Title: Plasma metabolites in a TDP-43 mouse model of ALS compared with wild-type C57BL/6J mice

TDP-43 is an RNA-binding protein that aggregates in motor neurons in most cases of amyotrophic lateral sclerosis (ALS), and mice engineered to carry TDP-43 pathology are used to model the disease. Blood was collected at 12 weeks of age from model mice and wild-type controls. The samples were profiled by untargeted reversed-phase LC-MS in negative ion mode, with a focus on metabolites made by gut bacteria. One such metabolite is p-cresol, which bacteria produce from tyrosine and phenylalanine; the liver then conjugates it to sulfate or glucuronide.

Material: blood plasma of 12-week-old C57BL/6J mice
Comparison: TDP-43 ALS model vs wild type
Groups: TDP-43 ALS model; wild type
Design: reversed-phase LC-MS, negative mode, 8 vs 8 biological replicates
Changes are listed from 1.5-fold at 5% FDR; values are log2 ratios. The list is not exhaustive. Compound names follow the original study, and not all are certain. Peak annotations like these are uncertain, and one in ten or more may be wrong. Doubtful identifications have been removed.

Of 123 compounds compared, 4 were higher and 9 lower in “TDP-43 ALS model” than in “wild type”.

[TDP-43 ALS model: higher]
p-Cresol glucuronide [+2.6, 8/8 agree]
p-Cresol sulfate [+2.3, 8/8 agree]
PE 38:6 [+1.0, 8/8 agree]
Ascorbic acid [+0.7, 8/8 agree]

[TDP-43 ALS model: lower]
Cholic acid [-3.2, 8/8 agree]
7-Ketodeoxycholic acid [-3.0, 8/8 agree]
Indoxyl glucuronide [-1.5, 8/8 agree]
Phenol sulfate [-1.4, 7/8 agree]
Indoxyl sulfate [-0.9, 8/8 agree]
Malic acid [-0.8, 8/8 agree]
Equol 4'-O-glucuronide [-0.7, 8/8 agree]
N-Acetylmethionine [-0.7, 8/8 agree]
Phenyllactic acid [-0.7, 8/8 agree]

The two host conjugates of bacterial p-cresol, the glucuronide and the sulfate, are roughly five- to six-fold higher in the model mice. The primary bile acid cholic acid and 7-ketodeoxycholic acid are about eight- to nine-fold lower, and indole-derived conjugates such as indoxyl sulfate and indoxyl glucuronide are also lower. Microbial metabolites are sensitive to cage and housing effects, so part of the difference may reflect the microbiota of each group rather than the disease alone.